**Metabolite changes in wheat ears 96 h after deoxynivalenol application, near-isogenic line C2**

Deoxynivalenol is the main trichothecene toxin of Fusarium graminearum, the head blight fungus. It inhibits eukaryotic protein synthesis and acts as a virulence factor in wheat. Ten central spikelets of flowering ears were treated with 1 mg of toxin or water and harvested four days later, keeping chaff, florets and rachis. Line C2 belongs to a set of near-isogenic lines that differ at two major head blight resistance loci, Fhb1 and Qfhs.ifa-5A.

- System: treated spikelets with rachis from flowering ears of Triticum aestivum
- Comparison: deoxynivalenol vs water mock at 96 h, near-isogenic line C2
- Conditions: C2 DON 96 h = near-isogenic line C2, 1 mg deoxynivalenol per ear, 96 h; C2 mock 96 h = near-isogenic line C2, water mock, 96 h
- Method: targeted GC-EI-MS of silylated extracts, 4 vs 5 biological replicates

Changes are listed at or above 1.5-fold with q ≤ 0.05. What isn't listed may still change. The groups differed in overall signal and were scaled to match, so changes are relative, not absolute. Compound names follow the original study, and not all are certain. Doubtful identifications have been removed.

Of 44 compounds tested, 10 were higher and none lower in “C2 DON 96 h” than in “C2 mock 96 h”.

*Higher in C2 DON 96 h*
compound	factor	consistent_replicates
Tyrosine	5.2-fold	4/4
Cysteine	4.2-fold	4/4
Lysine	3.9-fold	4/4
Isoleucine	3.5-fold	4/4
Shikimic acid	3.3-fold	3/3
Phenylalanine	3.3-fold	4/4
Tryptophan	3.3-fold	4/4
Valine	2.1-fold	4/4
Proline	1.6-fold	4/4
Methionine	1.6-fold	4/4

Tyrosine shows the largest rise, followed by cysteine, lysine and isoleucine, with phenylalanine, tryptophan and shikimic acid each about threefold higher. All significant changes are increases in amino acids or a shikimate pathway intermediate.